Title: Metabolites detected in honeybee (Apis mellifera) hindguts by negative-mode LC-MS

Hindguts were dissected from worker honeybees (Apis mellifera) and extracted with methanol–water for untargeted liquid chromatography–mass spectrometry in negative ion mode. The bees were either reared free of gut microbiota or taken from normal hives, and this list covers both kinds. The honeybee hindgut holds a small, specialized bacterial community that breaks down pollen and nectar components, so the organ's contents reflect both the bee's own metabolism and its diet.

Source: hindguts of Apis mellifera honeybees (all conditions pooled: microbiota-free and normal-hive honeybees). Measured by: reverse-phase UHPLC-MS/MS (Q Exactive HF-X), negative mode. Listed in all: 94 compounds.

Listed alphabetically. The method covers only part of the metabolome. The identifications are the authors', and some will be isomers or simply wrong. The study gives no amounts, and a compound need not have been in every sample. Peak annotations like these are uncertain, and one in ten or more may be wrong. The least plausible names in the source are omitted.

* 1-Kestose
* 1-Methylguanosine
* 10-Hydroxy-2-decenoic acid
* 10-Hydroxydecanoic acid
* 2-Oxoglutaric acid
* 3-Hydroxyanthranilic acid
* 3-Hydroxybutyric acid
* 3-Methyl-2-oxovaleric acid
* 3-Phosphoglyceric acid
* 4-Hydroxycinnamic acid
* 4-Hydroxyphenylacetic acid
* 5-Caffeoylquinic acid
* Aconitic acid
* Adenosine
* ADP
* ADP-ribose
* Ala-Leu
* Ala-Phe
* AMP
* Apigenin
* Asn-Tyr
* Asp-Leu
* Aspartic acid
* ATP
* Azelaic acid
* Benzoic acid
* Biopterin
* Caffeic acid
* cAMP
* CAR 8:0
* Chrysin
* Citric acid
* Deoxyguanosine
* Deoxyinosine
* Deoxyuridine
* dTMP
* FAD
* FMN
* Fumaric acid
* GDP
* Glu-Glu
* Gluconic acid
* Gluconolactone
* Glutamic acid
* Glutamine
* Glutaric acid
* Glutathione disulfide
* Glyceric acid
* Glycerol 3-phosphate
* GMP
* Guanine
* Guanosine
* Hypoxanthine
* Isoquercitrin
* Isoxanthopterin
* Malic acid
* Malonic acid
* Mannose 6-phosphate
* Melezitose
* Methylmalonic acid
* N-Acetylglutamic acid
* N-Acetyltyramine
* NAD+
* NADP+
* Nicotinic acid
* Orotic acid
* Pantothenic acid
* Phe-Pro
* Phenylalanine
* Phenyllactic acid
* Pinocembrin
* Pro-Ile
* Pro-Leu
* Pro-Val
* Riboflavin
* Succinic acid
* Taurine
* Thr-Leu
* Threonic acid
* Trehalose
* Trehalose 6-phosphate
* Tryptophan
* Tyr-Leu
* UDP
* UDP-galactose
* UDP-glucose
* UDP-glucuronic acid
* UDP-N-acetylglucosamine
* UMP
* Ureidopropionic acid
* Uric acid
* Uridine
* Val-Ile
* Xanthosine

Besides core metabolites such as nucleotides, TCA-cycle acids, UDP-sugars, NAD+ and FAD, the list includes diet-derived plant compounds. These include the flavonoids chrysin, pinocembrin, apigenin and isoquercitrin, phenolic acids such as caffeic and 5-caffeoylquinic acid, and the nectar or honeydew sugars melezitose and 1-kestose. The royal-jelly fatty acid 10-hydroxy-2-decenoic acid was also detected; because whole hindguts were extracted, gut contents and food residues contribute to what was found.